Val-Lys

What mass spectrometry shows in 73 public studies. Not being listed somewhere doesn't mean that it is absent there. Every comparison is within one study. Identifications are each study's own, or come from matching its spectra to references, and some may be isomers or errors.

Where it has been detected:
  feces (Mus musculus)	14 studies
  feces (Homo sapiens)	11 studies
  liver (Mus musculus)	4 studies
  colon contents (Mus musculus)	3 studies
  cecal contents (Mus musculus)	2 studies
  cultured cells (Alexandrium pacificum)	1 study
  whole body (Anopheles coluzzii with Plasmodium falciparum)	1 study
  fruiting body (Auricularia heimuer)	1 study
  skeletal muscle (Capra hircus)	1 study
  antler tip mesenchyme (Cervus nippon)	1 study
  cultured cells (Chlorella sp.)	1 study
  intestinal contents (Gallus gallus)	1 study
  cecal contents (Gallus gallus)	1 study
  vagina (Homo sapiens)	1 study
  HK-2 cells (Homo sapiens)	1 study
  A549 cells (Homo sapiens)	1 study
  A549 cells (Homo sapiens with Alphainfluenzavirus influenzae)	1 study
  saliva (Homo sapiens)	1 study
  colorectum (Homo sapiens)	1 study
  cecal contents (Mus musculus with Clostridioides difficile)	1 study
  heart left ventricle (Mus musculus)	1 study
  feces (Mus musculus with Rhizopus microsporus)	1 study
  intestine (Mus musculus)	1 study
  colon (Mus musculus)	1 study
  gut contents (Mus musculus)	1 study
  intestinal contents (Mus musculus)	1 study
  intestinal contents (Mus musculus with Escherichia coli)	1 study
  NIH-3T3 cells (Mus musculus)	1 study
  feces (Ovis aries)	1 study
  longissimus dorsi muscle (Ovis aries)	1 study
  gill (Penaeus vannamei)	1 study
  esophagus (Rattus norvegicus)	1 study
  blood serum (Rattus norvegicus)	1 study
  feces (Rattus norvegicus)	1 study
  intestine (Seriola dumerili)	1 study
  midgut (Sesamia inferens)	1 study
  liver (Silurus meridionalis)	1 study
  intestinal contents (Siniperca chuatsi)	1 study
  cultured cells (Staphylococcus aureus)	1 study
  cultured cells (Streptomyces clavuligerus)	1 study
  colon contents (Sus scrofa)	1 study

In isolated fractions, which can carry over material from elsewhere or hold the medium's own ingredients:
  cultured cells, culture medium (Saccharomyces cerevisiae)	2 studies
  cell suspension culture, soluble fraction (Arabidopsis thaliana)	1 study
  cultured cells, culture medium (Lacticaseibacillus rhamnosus)	1 study
  cultured cells, culture medium (Limosilactobacillus fermentum)	1 study
  cultured cells, culture medium (Saccharomyces cerevisiae with Weissella confusa)	1 study
  cultured cells, culture medium (Streptomyces sp. HU2014)	1 study
  cultured cells, culture medium (Weissella confusa)	1 study

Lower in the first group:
  influenza A H1N1 (WSN) infection vs mock, in human A549 lung adenocarcinoma cells: 3× (n=6)
  15 ppt vs 1 ppt salinity, both with 100 µg/L norfloxacin, in cells of the halotolerant microalga Chlorella sp. AMC-2 grown in synthetic aquaculture wastewater with 100 µg/L norfloxacin: 5.7× (n=3)
  after vs before S. cerevisiae F23 cultivation in Weissella-conditioned medium, in culture supernatant of Saccharomyces cerevisiae F23 vs culture supernatant of Weissella confusa AR1038 grown in YPDM, filter-sterilized: 2.8× (n=3)
  Sphingomonas paucimobilis-conditioned vs uninoculated LB medium, in LB broth culture supernatant for Sphingomonas paucimobilis: 3.9× (n=3)
  myocardial ischemia-reperfusion (infarct border zone) vs sham, in left ventricular myocardium of male C57BL/6J mice: 1.8× (n=8)